## Metabolites detected in Salmonella Typhimurium cells grown in Mueller-Hinton broth or low-phosphate, low-magnesium medium

Salmonella enterica serovar Typhimurium was grown to mid-exponential phase either in Mueller-Hinton broth, a standard rich medium for antibiotic testing, or in LPM, a low-phosphate, low-magnesium acidic medium that mimics conditions inside the macrophage vacuole. The cells were quenched in cold organic solvent, and their small molecules were surveyed by untargeted reverse-phase LC-MS in positive and negative ion modes. The list combines both growth conditions and says only which compounds were found, not how much of each.

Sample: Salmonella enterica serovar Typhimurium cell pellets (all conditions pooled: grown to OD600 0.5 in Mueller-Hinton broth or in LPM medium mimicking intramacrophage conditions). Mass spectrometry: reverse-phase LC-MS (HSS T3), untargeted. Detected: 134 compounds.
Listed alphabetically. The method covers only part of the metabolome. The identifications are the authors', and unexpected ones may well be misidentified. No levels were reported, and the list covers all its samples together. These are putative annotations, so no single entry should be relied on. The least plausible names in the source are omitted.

1,6-Anhydro-N-acetylmuramic acid; 2'-Deoxyinosine; 2,3-Dihydroxyisovaleric acid; 2-Deoxyribose 5-phosphate; 2-Hydroxyglutaric acid; 2-Isopropylmalic acid; 2-Oxoglutaric acid; 3-Hydroxydecanoic acid; 3-Hydroxydodecanoic acid; 3-Hydroxyhexadecanoic acid; 3-Methyl-2-oxobutanoic acid; 3-Phosphoglyceric acid; 4-Aminobenzoic acid.
5'-Methylthioadenosine; 8-Amino-7-oxononanoic acid; Acetyl-CoA; Adenosine; Adenosine cyclic phosphate; Adenylosuccinic acid; ADP; Ala-Ala; Ala-Phe; Ala-Tyr; Ala-Val; Alanine; AMP.
Anthranilic acid; Arg-Leu; Arg-Phe; Arg-Thr; Arginine; Asp-Leu; Aspartic acid; ATP; Biotin; Cadaverine; Capric acid; Citric acid; CMP.
Cytosine; dAMP; dCMP; Dephospho-CoA; Dethiobiotin; dGMP; Diaminopimelic acid; Dihydroxyacetone phosphate; FA 16:1; FA 17:1; FAD; FMN; GDP.
Glu-Ala; Glu-Ile; Glu-Val; Gluconic acid; Glucose 6-phosphate; Glutamic acid; Glutamine; Glutaric acid; Glutathione; Glutathione disulfide; Glyceric acid; Glycerol 3-phosphate; Glycerophosphoethanolamine.
GMP; Guanine; Guanosine; Histidine; Ile-Asn; Ile-Asp; Ile-Lys; Ile-Pro; Ile-Ser; Ile-Thr; IMP; Inosine; Isocitric acid.
Ketoleucine; Lauric acid; Leu-Ala; Leu-Pro; Leu-Val; Leucine; LPE 14:0; LPE 16:0; LPE 16:1; LPE 17:1; LPG 18:1; Lys-Glu; Lys-Phe.
Lys-Val; Lysine; Malic acid; Met-Leu; Met-Phe; Methionine; Methionine sulfoxide; N-Acetylglucosamine 1-phosphate; N-Acetylputrescine; N-Formylmethionine; NAD+; NADP+; Nicotinamide.
Ornithine; Palmitic acid; Pantetheine; Pantetheine 4'-phosphate; Pantoic acid; Pantothenic acid; PE 16:1_16:1; Phenylpyruvic acid; Phosphoserine; Proline; Pseudouridine; Putrescine; Pyridoxal 5'-phosphate.
Pyroglutamic acid; Riboflavin; S-Adenosylmethionine; S-Lactoylglutathione; Stearic acid; Thymine; Tryptophan; Tyrosine; UDP; UDP-glucose; UMP; Uracil; Uridine.
Xanthine; Xanthosine; Xanthosine 5'-monophosphate; Xylulose 5-phosphate.

Several bacterial biosynthetic routes appear through their intermediates: coenzyme A synthesis (pantoic acid, pantothenic acid, pantetheine 4'-phosphate, dephospho-CoA, acetyl-CoA), biotin synthesis (8-amino-7-oxononanoic acid, dethiobiotin, biotin), and cell-wall synthesis and recycling (diaminopimelic acid, N-acetylglucosamine 1-phosphate, 1,6-anhydro-N-acetylmuramic acid). Many of the short dipeptides could come from the peptone-rich growth medium rather than from the bacteria themselves.